# Polar metabolites in human breast milk from healthy lactating women (positive-mode LC-MS)

Breast milk from healthy lactating women was profiled as the control group in a study of lactational mastitis in remission. Small molecules were extracted with acetonitrile/methanol and separated on a reverse-phase column, then detected in positive ion mode. Positive mode favours amines, choline compounds, acylcarnitines, amino acids and nucleosides.

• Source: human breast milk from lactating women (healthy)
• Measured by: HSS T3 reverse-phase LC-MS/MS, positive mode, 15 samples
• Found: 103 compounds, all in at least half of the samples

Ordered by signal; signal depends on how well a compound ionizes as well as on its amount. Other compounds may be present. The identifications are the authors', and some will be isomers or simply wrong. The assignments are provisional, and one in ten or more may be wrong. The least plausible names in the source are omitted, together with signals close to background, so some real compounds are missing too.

• Glycerophosphocholine
• LPC 16:0
• LPC 18:2
• CAR 2:0
• Pantothenic acid
• 3'-Sialyllactose
• CAR 4:0
• LPC 18:0
• MG 18:1
• Isoleucine
• LPC 18:1
• Sialyllacto-N-tetraose a
• Carnitine
• CAR 3:0
• Valine
• Glutamic acid
• LPC 14:0
• Tyrosine
• 12,13-DiHOME
• Tryptophan
• LPC 20:4
• Creatine
• CAR 6:0
• 5'-Methylthioadenosine
• LPC 16:1
• Sialyllacto-N-tetraose b
• LPC 22:6
• 3'-Sialyl-N-acetyllactosamine
• CAR 5:0
• Cytidine
• MG 16:0
• N-Acetylneuraminic acid
• Proline
• Leu-Pro
• N1-Methyl-4-pyridone-3-carboxamide
• Nicotinamide
• Creatinine
• 1-Methyladenosine
• Guanine
• MG 14:0
• N-Acetylgalactosamine
• 2-Methylbutyrylcarnitine
• MG 18:2
• Glycerol
• Kynurenic acid
• MG 16:1
• Uracil
• Glu-Leu
• LPE P-18:0
• CAR 8:0
• 1-Methylguanine
• Kynurenine
• Pipecolic acid
• Methionine
• Lysine
• Caffeine
• Glutamine
• FAD
• Guanosine
• N6-Acetyllysine
• Histidine
• Sphingosine
• Citrulline
• N2,N2-Dimethylguanosine
• Asp-Pro
• Threonine
• CAR 10:0
• 2-Aminobutyric acid
• Asp-Leu
• Theobromine
• Methionine sulfoxide
• Paraxanthine
• Nicotinamide riboside
• CAR 16:0
• Asn-Leu
• Asp-Ile
• Biotin
• Riboflavin
• Ala-Pro
• Ala-Leu
• CAR 12:0
• Asn-Ile
• 4-Hydroxyproline
• Met-Pro
• Pro-Asp
• Pro-Asn
• Pro-Val
• Gly-Leu
• Stearoyl ethanolamide
• Nicotinic acid
• Ile-Ala
• CAR 14:0
• Leu-Thr
• Ornithine
• Leu-Val
• Arg-Leu
• Lys-Tyr
• Xanthine
• Phe-Leu
• Ile-Trp
• Leu-Ala
• Phe-Val
• Met-Ile

Glycerophosphocholine and lysophosphatidylcholines are prominent, consistent with the choline-rich composition of milk. So are sialylated milk oligosaccharides such as 3'-sialyllactose, and free carnitine with short-chain acylcarnitines. Caffeine and its metabolites paraxanthine and theobromine come from coffee, tea or cocoa in the mother's diet and pass into milk.